Premium versus standard Chilean Cabernet Sauvignon wines, positive-mode LC–MS

Single-vineyard Cabernet Sauvignon wines from several Chilean valleys were produced in 2018 with one standardized winemaking protocol. A winery's classification, based on each vineyard's historical quality and expert tasting, assigned them to quality tiers. Here the premium tier, just below super-premium, is compared with the lowest standard tier by untargeted reversed-phase LC–MS in positive ion mode.

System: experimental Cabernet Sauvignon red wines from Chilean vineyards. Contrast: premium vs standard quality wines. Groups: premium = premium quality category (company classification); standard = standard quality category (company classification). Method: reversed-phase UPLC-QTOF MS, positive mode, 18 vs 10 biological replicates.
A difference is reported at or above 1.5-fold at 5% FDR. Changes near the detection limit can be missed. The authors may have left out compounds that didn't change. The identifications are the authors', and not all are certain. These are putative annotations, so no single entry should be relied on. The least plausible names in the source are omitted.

Of 49 compounds tested, 1 was higher and none lower in “premium” than in “standard”.

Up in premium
Tyr-Phe: 3.9×.

The dipeptide Tyr-Phe is higher in premium than in standard wines. It is also elevated in super-premium wines, which fits the proposal that small peptides, derived from grape and yeast proteins, track wine quality class.